PE 16:0_17:1

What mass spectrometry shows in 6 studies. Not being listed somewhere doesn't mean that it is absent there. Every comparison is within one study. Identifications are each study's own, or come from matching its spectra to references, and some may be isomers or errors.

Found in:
• whole organism (Caenorhabditis elegans) [1 study]
• cultured cells (Escherichia coli) [1 study]
• liver (Mus musculus) [1 study]
• cultured cells (Proteus mirabilis) [1 study]
• forest soil (microbial community) [1 study]

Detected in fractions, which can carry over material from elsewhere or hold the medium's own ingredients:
• flight muscle, mitochondria (Drosophila melanogaster) [1 study]

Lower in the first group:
• muscle PSS overexpression vs driver control, in mitochondria isolated from flight muscle of adult Drosophila melanogaster (5 days post-eclosion): 3× (n=3)